# 2-Hydroxybutyric acid

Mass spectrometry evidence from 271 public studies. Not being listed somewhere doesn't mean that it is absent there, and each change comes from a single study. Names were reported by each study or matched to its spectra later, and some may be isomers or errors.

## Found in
blood plasma (Homo sapiens) | 30 studies
blood serum (Homo sapiens) | 21 studies
feces (Mus musculus) | 21 studies
blood serum (Mus musculus) | 20 studies
liver (Mus musculus) | 16 studies
feces (Homo sapiens) | 15 studies
blood plasma (Mus musculus) | 9 studies
colon contents (Mus musculus) | 8 studies
cecal contents (Mus musculus) | 6 studies
blood (Homo sapiens) | 5 studies
saliva (Homo sapiens) | 4 studies
blood serum (Rattus norvegicus) | 4 studies
milk (Bos taurus) | 3 studies
urine (Homo sapiens) | 3 studies
feces (Rattus norvegicus) | 3 studies
liver (Rattus norvegicus) | 3 studies
blood serum (Bos taurus) | 2 studies
blood plasma (Bos taurus) | 2 studies
larva (Danio rerio) | 2 studies
blood plasma (Equus caballus) | 2 studies
cecal contents (Gallus gallus) | 2 studies
brown adipocytes (Mus musculus) | 2 studies
heart (Mus musculus) | 2 studies
hepatocellular carcinoma (Mus musculus) | 2 studies
brain (Mus musculus) | 2 studies
longissimus dorsi muscle (Ovis aries) | 2 studies
blood plasma (Rattus norvegicus) | 2 studies
salivary gland (Aedes aegypti) | 1 study
coelomic fluid (Azumapecten farreri) | 1 study
cultured cells (Bacteria) | 1 study
midgut (Bombyx mori) | 1 study
whole organism (Bombyx mori) | 1 study
milk (Bos grunniens) | 1 study
jejunum (Bos grunniens) | 1 study
jejunum (Bos grunniens with Escherichia coli) | 1 study
jejunum (Bos grunniens with Escherichia coli with Pediococcus pentosaceus) | 1 study
rumen epithelium (Bos taurus) | 1 study
feces (Bos taurus) | 1 study
rectal contents (Bos taurus) | 1 study
colostrum (Bos taurus) | 1 study
rumen fluid (Bos taurus) | 1 study
urine (Bos taurus) | 1 study
mammary gland (Bos taurus) | 1 study
shoot (Brassica napus) | 1 study
milk (Bubalus bubalis) | 1 study
milk (Camelus bactrianus) | 1 study
blood serum (Canis lupus familiaris) | 1 study
skin (Capra hircus) | 1 study
rumen fluid (Capra hircus) | 1 study
rectal contents (Capra hircus) | 1 study
milk (Capra hircus) | 1 study
cultured cells (Chlamydomonas reinhardtii) | 1 study
CHO cells (Cricetulus griseus) | 1 study
intestinal contents (Cyprinus carpio) | 1 study
milk (Equus asinus) | 1 study
milk (Equus caballus) | 1 study
hepatopancreas (Eriocheir sinensis) | 1 study
blood serum (Felis catus) | 1 study
seminal plasma (Gallus gallus) | 1 study
feces (Gallus gallus) | 1 study
liver (Gallus gallus) | 1 study
tempeh (Glycine max with Rhizopus sp.) | 1 study
HCT116 cells (Homo sapiens) | 1 study
H1792 cells (Homo sapiens) | 1 study
U2OS cells (Homo sapiens) | 1 study
dried blood spot (Homo sapiens) | 1 study
colon (Homo sapiens) | 1 study
left atrial appendage (Homo sapiens) | 1 study
cerebrospinal fluid (Homo sapiens) | 1 study
breast milk (Homo sapiens) | 1 study
skin fibroblasts (Homo sapiens) | 1 study
tear fluid (Homo sapiens) | 1 study
seminal plasma (Homo sapiens) | 1 study
Hep3B cells (Homo sapiens) | 1 study
corneal epithelial cells (Homo sapiens) | 1 study
corneal epithelial cells (Homo sapiens with Panax notoginseng) | 1 study
blood plasma (Homo sapiens with Plasmodium falciparum) | 1 study
blood plasma (Homo sapiens with Trypanosoma brucei) | 1 study
semen (Homo sapiens) | 1 study
red blood cells (Homo sapiens) | 1 study
activated T cells (Homo sapiens) | 1 study
milk (Homo sapiens) | 1 study
Lu-139 xenograft tumor (Homo sapiens with Mus musculus) | 1 study
xenograft tumor (Homo sapiens with Mus musculus) | 1 study
nasal mucus (Homo sapiens) | 1 study
neuroepithelial stem cells (Homo sapiens) | 1 study
colorectum (Homo sapiens) | 1 study
THP-1 cells (Homo sapiens) | 1 study
synovial fluid (Homo sapiens) | 1 study
anterior insular cortex (Macaca fascicularis) | 1 study
parietal cortex (Macaca fascicularis) | 1 study
primary visual cortex (Macaca fascicularis) | 1 study
hepatopancreas (Macrobrachium nipponense) | 1 study
bone marrow-derived dendritic cells (Mus musculus) | 1 study
lung (Mus musculus with Aspergillus fumigatus) | 1 study
heart left ventricle (Mus musculus) | 1 study
RAW264.7 cells (Mus musculus) | 1 study
Kupffer cells (Mus musculus) | 1 study
colon (Mus musculus) | 1 study
gastrocnemius muscle (Mus musculus) | 1 study
J2 macrophages (Mus musculus) | 1 study
J2 macrophages (Mus musculus with Cowpox virus) | 1 study
bone marrow-derived macrophages (Mus musculus) | 1 study
Th1 cells (Mus musculus) | 1 study
urine (Mus musculus) | 1 study
blood plasma (Oryctolagus cuniculus) | 1 study
longissimus dorsi muscle (Oryctolagus cuniculus) | 1 study
rumen fluid (Ovis aries) | 1 study
blood serum (Ovis aries) | 1 study
milk (Ovis aries) | 1 study
gill (Penaeus vannamei) | 1 study
mycelium (Penicillium italicum) | 1 study
colon (Rattus norvegicus) | 1 study
cecal contents (Rattus norvegicus) | 1 study
INS-1 cells (Rattus norvegicus) | 1 study
intestine (Seriola dumerili) | 1 study
cultured cells (Staphylococcus aureus) | 1 study
blood serum (Sus scrofa) | 1 study
cecal content (Sus scrofa) | 1 study
jejunum (Sus scrofa) | 1 study
placenta (Sus scrofa) | 1 study
milk (Sus scrofa) | 1 study
liver (Sus scrofa) | 1 study
longissimus dorsi muscle (Sus scrofa) | 1 study
ileum (Sus scrofa) | 1 study
forest soil (microbial community) | 1 study
anaerobic microcosm (microbial community) | 1 study
plastisphere (microbial community) | 1 study
agricultural soil (microbial community) | 1 study

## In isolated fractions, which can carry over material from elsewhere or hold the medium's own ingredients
cultured cells, culture medium (Acinetobacter lwoffii) | 1 study
cultured cells, culture medium (Aspergillus fumigatus) | 1 study
flower, culture medium (Dendrobium officinale) | 1 study
cultured cells, culture medium (Enterococcus faecium) | 1 study
cultured cells, culture medium (Escherichia coli) | 1 study
PANC-1 cells, culture medium (Homo sapiens) | 1 study
Ect1/E6E7 cells, culture medium (Homo sapiens) | 1 study
Ect1/E6E7 cells, culture medium (Homo sapiens with Acinetobacter lwoffii) | 1 study
gastric cancer organoids, culture medium (Homo sapiens) | 1 study
cultured cells, culture medium (Lacticaseibacillus rhamnosus) | 1 study
cultured cells, culture medium (Limosilactobacillus fermentum) | 1 study
cultured cells, culture medium (Rhizopus microsporus) | 1 study
cultured cells, culture medium (Staphylococcus epidermidis) | 1 study
cultured cells, culture medium (Staphylococcus saprophyticus) | 1 study

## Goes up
human T cells expanded in culture from peripheral blood mononuclear cells after anti-CD3/CD28 activation; 10 mM lactic acid vs control medium (12 days): 5.5x (n=4)
whole blood of healthy young human volunteers; 58 h vs 10 h fasting: 3.2x (n=4)
blood serum of mice; control purified diet vs chow, at baseline (0 h): 2.3x (n=5)
blood serum of mice; ketogenic diet vs chow, at baseline (0 h): 2.6x (n=5)
blood serum of male mice on a 60% high-fat diet; ApcMin/+ vs wild type, both on a high-fat diet: 2.1x (n=6)
serum of male C57BL/6 mice; intratracheal LPS (8 h) vs saline: 5.9x (n=5)
cecal contents of mice; intestinal Muc2 knockout vs wild type, both with cerulein-induced acute pancreatitis: 1.5x (n=5)
conditioned MRS medium of Lacticaseibacillus rhamnosus M2b cultures; uric acid (6400 µmol/L, 48 h) vs MRS medium alone: 2.8x (n=6)
feces of adult C57BL/6J mice; DSS-induced colitis vs untreated control: 1.9x (n=8)
feces of male BALB/c mice; 3% DSS colitis (7 days) vs untreated control: 3.9x (n=8)
human feces; inflammatory bowel disease vs healthy controls: 6.7x (n=43)
subcutaneous xenograft tumors of human Lu-139 small cell lung cancer cells in NOG mice; niacin-free diet vs normal diet, both with GNE-617: 2.1x (n=4)
subcutaneous xenograft tumors of human Lu-139 small cell lung cancer cells in NOG mice; GNE-617 vs untreated, both on niacin-free diet: 2.1x (n=4)
red blood cells separated from blood of healthy young human volunteers; 58 h vs 10 h fasting: 4.6x (n=4)
tempe made from Glycine max soybeans fermented with a Rhizopus starter; sonication 45 min at 20 °C vs no sonication: 1.6x (n=3)
Lu-139 small cell lung carcinoma xenograft tumours grown subcutaneously in NOG mice; GNE-617 (collected day 7) vs no inhibitor, both on niacin-free diet: 1.9x (n=5)

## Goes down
blood serum of men with prostate cancer; castration-resistant vs hormone-sensitive prostate cancer: 1.8x (n=6)
conditioned MRS culture medium of Limosilactobacillus fermentum strain M5e grown anaerobically; 6400 µmol/L uric acid (48 h) vs plain MRS medium: 22x (n=3)
feces of human infants at risk of allergy; 12 months vs 6 months, vaginally delivered non-allergic infants: 2.1x (n=39)
feces of adult C57BL/6J mice; preventive D-lactate-free probiotic vs none, both with DSS colitis: 2.2x (n=10)
feces of adult C57BL/6J mice; therapeutic D-lactate-free probiotic vs none, both with DSS colitis: 1.7x (n=10)
feces of male BALB/c mice; paeonol 50 mg/kg vs vehicle, both with 3% DSS colitis: 2.4x (n=7)
feces of male BALB/c mice; paeonol 100 mg/kg vs vehicle, both with 3% DSS colitis: 3.5x (n=8)
feces of male BALB/c mice; sulfasalazine 500 mg/kg vs vehicle, both with 3% DSS colitis: 2.2x (n=8)
liver of male C57BL/6J mice; Malus hupehensis leaf extract (1.68 g/kg, 10 days) vs saline, both with carbon tetrachloride-induced liver injury: 1.5x (n=7)